Sorbitol

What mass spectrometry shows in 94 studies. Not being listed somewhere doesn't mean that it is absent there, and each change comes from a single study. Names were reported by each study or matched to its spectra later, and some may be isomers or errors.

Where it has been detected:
* feces (Homo sapiens); 10 studies
* feces (Mus musculus); 7 studies
* blood plasma (Homo sapiens); 5 studies
* liver (Mus musculus); 3 studies
* colon contents (Mus musculus); 3 studies
* hindgut (Apis mellifera); 2 studies
* blood serum (Homo sapiens); 2 studies
* fruit and vegetable juice (Malus domestica with Brassica oleracea with Rubus fruticosus with Citrus aurantiifolia with Zingiber officinale); 2 studies
* kidney (Mus musculus); 2 studies
* rhizosphere soil (microbial community with Salix matsudana); 2 studies
* milk (Ailuropoda melanoleuca); 1 study
* midgut (Bombyx mori); 1 study
* whole larva (Bombyx mori); 1 study
* liver (Bos grunniens); 1 study
* rumen fluid (Bos taurus); 1 study
* blood serum (Bos taurus); 1 study
* biofilm (Candida albicans); 1 study
* biofilm (Candida albicans with Staphylococcus aureus); 1 study
* blood serum (Canis lupus familiaris); 1 study
* intestinal contents (Cyprinus carpio); 1 study
* third instar larva (Drosophila melanogaster); 1 study
* floral nectar (Eriobotrya japonica); 1 study
* honey (Eriobotrya japonica); 1 study
* cecal contents (Gallus gallus); 1 study
* cecum (Gallus gallus); 1 study
* jejunal contents (Gallus gallus); 1 study
* hypocotyl (Glycine max with Rhizoctonia solani); 1 study
* tempeh (Glycine max with Rhizopus sp.); 1 study
* HEK293 cells (Homo sapiens); 1 study
* carotid atherosclerotic plaque (Homo sapiens); 1 study
* urine (Homo sapiens); 1 study
* left atrial appendage (Homo sapiens); 1 study
* thrombus (Homo sapiens); 1 study
* seminal plasma (Homo sapiens); 1 study
* biliary organoids (Homo sapiens); 1 study
* corneal epithelial cells (Homo sapiens); 1 study
* corneal epithelial cells (Homo sapiens with Panax notoginseng); 1 study
* HepaRG cells (Homo sapiens); 1 study
* hepatocytes (Homo sapiens); 1 study
* saliva (Homo sapiens); 1 study
* semen (Homo sapiens); 1 study
* MDA-MB-231 cells (Homo sapiens); 1 study
* THP-1 cells (Homo sapiens); 1 study
* grain (Hordeum vulgare); 1 study
* fruit pulp (Hylocereus monacanthus x Hylocereus undatus); 1 study
* anterior insular cortex (Macaca fascicularis); 1 study
* parietal cortex (Macaca fascicularis); 1 study
* primary visual cortex (Macaca fascicularis); 1 study
* flower bud (Malus domestica); 1 study
* fruit flesh (Malus domestica); 1 study
* cecal contents (Mus musculus); 1 study
* blood serum (Mus musculus); 1 study
* bone marrow-derived dendritic cells (Mus musculus); 1 study
* heart left ventricle (Mus musculus); 1 study
* feces (Mus musculus with Saccharomyces boulardii); 1 study
* gastrocnemius muscle (Mus musculus); 1 study
* gut contents (Mus musculus); 1 study
* intestinal contents (Mus musculus); 1 study
* intestinal contents (Mus musculus with Escherichia coli); 1 study
* brain (Mus musculus); 1 study
* mIMCD-3 cells (Mus musculus); 1 study
* leaf (Nicotiana tabacum); 1 study
* blood plasma (Oryctolagus cuniculus); 1 study
* hemolymph (Plagiodera versicolora); 1 study
* cecal contents (Rattus norvegicus); 1 study
* hepatocytes (Rattus norvegicus); 1 study
* liver (Rattus norvegicus); 1 study
* intestinal contents (Siniperca chuatsi); 1 study
* tuber (Solanum tuberosum); 1 study
* whole plant (Spirodela polyrhiza); 1 study
* cultured cells (Staphylococcus aureus); 1 study
* biofilm (Staphylococcus aureus); 1 study
* blood serum (Sus scrofa); 1 study
* cervix (Sus scrofa); 1 study
* leaf (Withania somnifera); 1 study
* hindgut (microbial community with Apis mellifera); 1 study

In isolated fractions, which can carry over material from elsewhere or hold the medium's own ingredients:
* root, root exudate (Prunus persica); 1 study

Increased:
* 4-day antibiotics vs untreated, distal colon — mucus layer scraped from the distal colon of mice — 4.5-fold (n=8)
* infants vs their mothers, 3 months postpartum — stool of human infants vs stool of postpartum mothers — 1.6-fold (n=41)
* cefoperazone in drinking water vs clean water — feces of mice — 72-fold (n=5)
* BeeCom lacking Lactobacillus vs full BeeCom — hindguts of gnotobiotic Apis mellifera carnica worker bees — 8.6-fold (n=8)
* 4-day antibiotics vs untreated, mid colon — mucus layer scraped from the mid colon of mice — 24-fold (n=8)
* 4-day antibiotics vs untreated, proximal colon — mucus layer scraped from the proximal colon of mice — 28-fold (n=8)
* LPS (100 ng/ml, 24 h) vs untreated — polar metabolite extracts of mouse RAW 264.7 macrophage cells — 2.4-fold (n=3)
* late-maturing CE3027 vs early-maturing CE3130, both not grafted — tubers of greenhouse-grown diploid potato lines — 2.1-fold (n=5)
* CE3027 scion vs CE3130 scion, both on CE3130 rootstock — tubers of greenhouse-grown diploid potato lines — 1.5-fold (n=5)
* 2-deoxyglucose plus metformin vs 2-deoxyglucose alone — human glioblastoma UVW cells expressing the noradrenaline transporter — 3.3-fold (n=4)

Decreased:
* 12 months vs 6 months, vaginally delivered non-allergic infants — feces of human infants at risk of allergy — 2.6-fold (n=39)
* colonized with full BeeCom vs microbiota-deprived — hindguts of gnotobiotic Apis mellifera carnica worker bees — 7.6-fold (n=10)
* loquat honey vs loquat nectar — mature loquat (Eriobotrya japonica) honey made by honey bees vs floral nectar of loquat (Eriobotrya japonica) — 3.2-fold (n=3)
* CE3130 scion vs CE3027 scion, both on CE3027 rootstock — tubers of greenhouse-grown diploid potato lines — 2-fold (n=5)

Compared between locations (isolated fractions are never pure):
* induced renal tubular epithelial cells vs the embryonic fibroblasts they were reprogrammed from, both untreated — Mus musculus — 3.7-fold higher (n=3)
* induced renal tubular epithelial cells vs mIMCD-3 cells, both untreated — Mus musculus — 23-fold lower (n=3)